**Metabolite changes in Ephedra monosperma stems between late June and late May**

Ephedra monosperma is a small, nearly leafless gymnosperm shrub whose green, photosynthetic stems are the traditional source of ephedrine-type alkaloids. Stems were collected from wild plants near Golmud, Qinghai, at four developmental stages between about 21 May and 26 June. Freeze-dried stem powder was extracted in methanol and analysed by widely targeted UPLC-MS/MS. This comparison sets the last sampling stage against the first.

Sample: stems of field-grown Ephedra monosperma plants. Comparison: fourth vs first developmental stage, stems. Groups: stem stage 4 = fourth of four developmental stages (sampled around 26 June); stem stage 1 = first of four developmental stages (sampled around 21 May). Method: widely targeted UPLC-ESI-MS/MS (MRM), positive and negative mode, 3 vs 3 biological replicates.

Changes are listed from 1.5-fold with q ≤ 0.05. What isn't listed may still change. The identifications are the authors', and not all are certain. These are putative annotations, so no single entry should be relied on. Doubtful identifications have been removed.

Of 21 compounds compared, 2 were higher and 6 lower in “stem stage 4” than in “stem stage 1”.

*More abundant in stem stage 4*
Phosphoethanolamine: 2.1x, 3/3 agree, q=0.01; 2-Aminobutyric acid: 1.6x, 3/3 agree, q=0.0009.

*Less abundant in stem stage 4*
Allantoin: 7.3x, 3/3 agree, q=3e-05; Tyramine (tentative): 2.6x, 3/3 agree, q=0.0003; Trigonelline: 2.2x, 3/3 agree, q=3e-05; Dihydrozeatin riboside: 1.8x, 3/3 agree, q=0.0006; Pyridoxamine: 1.6x, 3/3 agree, q=0.0006; Cadaverine: 1.5x, 3/3 agree, q=0.0004.

Allantoin, a ureide that plants use to store and move nitrogen, shows the largest fall, and several other nitrogen-containing compounds (trigonelline, pyridoxamine, cadaverine and tentatively identified tyramine) are also lower at the later stage. Because the plants were sampled in the field on different dates, changes in weather and season cannot be separated from development itself.